**Rumen fluid metabolites of lactating Holstein cows compared with growing heifers**

Rumen fluid from lactating Holstein cows about 41 months old was compared with that of growing heifers about 7 months old, both sampled in April without heat stress. Fluid was collected by oral stomach tube and profiled by untargeted reverse-phase LC-MS in negative ion mode. The two groups differ in age, rumen maturity, lactation and the rations typically fed at each stage, and all of these shape rumen fermentation.

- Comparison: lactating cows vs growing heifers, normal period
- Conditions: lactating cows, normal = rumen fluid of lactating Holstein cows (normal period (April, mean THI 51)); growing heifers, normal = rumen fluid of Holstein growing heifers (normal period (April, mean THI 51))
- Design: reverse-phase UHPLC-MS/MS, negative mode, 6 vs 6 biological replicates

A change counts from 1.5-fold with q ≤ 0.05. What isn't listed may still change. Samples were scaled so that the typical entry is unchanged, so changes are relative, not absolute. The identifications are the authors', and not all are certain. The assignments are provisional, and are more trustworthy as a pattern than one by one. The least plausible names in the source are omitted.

Of 72 compounds tested, 17 were higher and 11 lower in “lactating cows, normal” than in “growing heifers, normal”.

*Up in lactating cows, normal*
metabolite	fold_change	consistent_replicates	q
Capric acid	11×	6/6	6e-08
2-Hydroxyglutaric acid	6.3×	6/6	0.0005
Mannitol	4.2×	6/6	0.0001
Phenyllactic acid	3.6×	6/6	0.009
Heptanoic acid	3.6×	6/6	8e-05
Xanthine	3.1×	6/6	0.0005
Fructose	3×	6/6	0.002
4-Hydroxyphenyllactic acid	2.5×	5/6	0.02
Lauric acid	2.5×	6/6	0.001
Phenylalanine	2.5×	6/6	0.001
Thymidine	2.3×	5/6	0.04
3-Hydroxybutyric acid	2×	6/6	0.03
Histidine	1.9×	6/6	0.03
FA 13:0	1.9×	6/6	0.01
AMP	1.8×	6/6	0.02
Threonine	1.7×	6/6	0.04
Glutamic acid	1.7×	5/6	0.04

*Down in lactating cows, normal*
molecule	fold_change	consistent_replicates	q
Uridine	5.5×	6/6	0.0009
Malic acid	4.8×	6/6	0.004
Gluconic acid	4.3×	6/6	0.005
Xanthosine	3.4×	5/6	0.02
Guanosine	3.3×	6/6	0.004
PE 18:1_18:2	2.7×	5/6	0.04
Taurine	2.4×	6/6	0.0001
FA 17:1	2.4×	6/6	0.002
FA 20:2	2.4×	6/6	0.001
DGDG 18:1_18:3	2.3×	6/6	6e-05
2-Oxoadipic acid	2.1×	6/6	0.005

Lactating cows have more medium-chain fatty acids (capric, heptanoic, lauric), sugars and sugar alcohols (fructose, mannitol), and the aromatic lactic acids phenyllactic and 4-hydroxyphenyllactic acid. The nucleosides uridine, guanosine and xanthosine, together with malic and gluconic acid, are lower, although thymidine is higher. Diet likely differs between these stages, so the contrast reflects stage-specific feeding as well as physiology.